# Metabolites in colonic contents of ad libitum fed male C57BL/6J mice

Intestinal contents were collected from the colon of male C57BL/6J mice fed standard rodent chow at will, flash-frozen and profiled by untargeted LC-MS/MS. The material is a mix of undigested diet, host secretions such as bile and mucus, shed epithelial cells, and products of the gut microbiota. These mice served as the fed reference for a study of short-term fasting.

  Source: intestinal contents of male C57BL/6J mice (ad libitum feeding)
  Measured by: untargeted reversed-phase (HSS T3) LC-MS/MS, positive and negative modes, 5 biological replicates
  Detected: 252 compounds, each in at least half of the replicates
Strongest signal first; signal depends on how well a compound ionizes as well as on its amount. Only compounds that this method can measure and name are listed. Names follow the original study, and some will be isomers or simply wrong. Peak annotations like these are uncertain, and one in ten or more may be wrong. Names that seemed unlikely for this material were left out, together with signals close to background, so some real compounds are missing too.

Cholesterol sulfate; Leu-Pro; Hypoxanthine; Sphingosine; Urobilinogen; Sphinganine; Arachidonic acid; Phytosphingosine; Ketoleucine; Enterolactone; Proline; Pantothenic acid; Gly-Ile; Nicotinic acid; Leu-Leu; Hyocholic acid; Val-Leu; Glucose; Phe-Pro; Phenylalanine; Gluconic acid; Xanthine; Citrulline; Thr-Ile; Ile-Leu; Val-Pro; Pseudouridine; Linolenic acid; 9-HODE; Ser-Ile.
Leu-Val; Ribose; Murideoxycholic acid; Deoxyadenosine; Ala-Leu; Creatine; Val-Val; 12,13-DiHOME; gamma-Glu-Leu; 5-Aminovaleric acid betaine; Pyroglutamic acid; Ile-Pro; Succinic acid; Phe-Leu; MG 20:4; Uracil; LPE 16:0; 13-HODE; Malic acid; 9-OxoODE; CAR 16:0; Lysine; Tryptophol; N-Acetylglucosamine or N-Acetylgalactosamine; Stearoyl ethanolamide; Deoxyguanosine; CAR 18:1; Maltose; Gly-Phe; Taurine.
Tyrosine; Methionine; Inosine; Ile-Gln; Tyr-Ile; 2-Oxoglutaric acid; 4-Pyridoxic acid; gamma-Glu-Val; Tryptophan; Indole-3-carboxaldehyde; Sucrose; Stercobilin; Taurohyocholic acid; Val-Phe; PC 16:0_18:1; Deoxycarnitine; MG 18:1; Formiminoglutamic acid; N-Acetylglutamic acid; Valine; Thr-Pro; Leu-Glu; Ile-Glu; N6-Acetyllysine; N-Acetylmuramic acid; Tyr-Pro; 9,12,13-TriHOME; Aspartic acid; Gly-Val; Guanine.
Carnitine; Lys-Ile; Gly-Leu; CAR 18:0; Deoxyinosine; 9,10-DiHOME; Deoxyuridine; Palmitic acid; Adenine; Ile-Trp; LPI 18:0; PC 18:2_18:2; N8-Acetylspermidine; Gly-Pro; Thymidine; Lithocholic acid; Trp-Pro; Cytidine; Tryptamine; PG 16:0_16:0; Methionine sulfoxide; Cyclo(Leu-Phe); Histidine; PE 18:2_18:2; Phe-Val; LPC 16:0; Thr-Phe; Xanthurenic acid; N-Acetylneuraminic acid; PE 16:0_18:2.
CAR 18:2; PC 16:0_16:0; Ile-Ile; Imidazolepropionic acid; Val-Trp; N-Acetylleucine; CAR 3:0; Urocanic acid; Glu-Val; N-Acetylaspartic acid; LPA 16:0; Tyr-Leu; 2-Oxobutanoic acid; Orotic acid; Lys-Glu; 2-Hydroxyisocaproic acid; PC 16:0_18:0; Ala-Ile; LPA 18:1; Arg-Ile; GABA; Glyceric acid; Glutamine; 12-Ketodeoxycholic acid; Leu-Met; CAR 2:0; Rhamnose; gamma-Glu-Tyr; Citric acid; LPC 14:0.
5-Methyluridine; Met-Val; Ser-Val; PC 18:0_18:1; gamma-Glu-Phe; Ser-Phe; 3-Hydroxybutyric acid; Tyr-Val; Lys-Val; CAR 14:0; Pyridoxamine; 1-Methyladenosine; Ile-Met; 12-Ketochenodeoxycholic acid; N-Acetylalanine; Ala-Glu; Ala-Phe; Uric acid; Spermidine; Pro-Pro; Pyridoxal 5'-phosphate; Phosphoserine; 4-Hydroxyphenylpyruvic acid; TG 18:2_18:2_18:2; 3-Hydroxyisovaleric acid; LPC 16:1; 3-Ureidopropionic acid; gamma-Glu-Ala; Deoxycytidine; Indole-3-acetic acid.
Lys-Pro; dAMP; N-Acetylphenylalanine; Dimethylarginine; Gly-Tyr; LPE 18:0; Biliverdin IX alpha; Phe-Ala; Val-Arg; Phe-Thr; Lauric acid; N-Acetyltyrosine; Phe-Phe; CAR 16:1; AMP; Pro-Gln; dCMP; Hydrocinnamic acid; N-Acetylmethionine; Glycerol 2-phosphate; Fructose 6-phosphate; UMP; Phe-Glu; N-Acetylarginine; LPE 18:1; 3-Hydroxydecanoic acid; 1-Methylguanosine; Val-Gln; Ala-Pro; FA 20:1.
Cyclo(Tyr-Leu); Ile-Arg; Phe-Asp; Enterodiol; Met-Leu; Biotin; Met-Phe; Thr-Gly; Stearic acid; 2-Aminoadipic acid; Phe-Tyr; Stachydrine; Cytidine 3'-monophosphate; Phe-Trp; Aconitic acid; Thr-Gln; Arachidic acid; LPC O-16:0; Lys-Gln; Phe-Asn; N-Acetylputrescine; Tyr-Gln; Malonic acid; Isobutyrylglycine; p-Cresol sulfate; CAR 14:1; Phenol sulfate; Docosahexaenoic acid; Trp-Glu; Riboflavin.
Hydantoin-5-propionic acid; Taurolithocholic acid; Phe-Met; Folic acid; Cholesterol; alpha-Tocopherol; 1-Methylhistamine; Cer 18:0;O2/16:0; Lys-His; Ser-Gly; Spermine; N1-Acetylspermine.

The list mixes host, dietary and microbial products: many dipeptides from protein digestion, bile acids such as hyocholic and murideoxycholic acid, the bilirubin breakdown products urobilinogen and stercobilin formed by gut bacteria, and enterolactone and enterodiol, which microbes make from plant lignans in chow. Identifications come from untargeted spectral matching, so isomers such as leucine- and isoleucine-containing dipeptides may not be told apart reliably.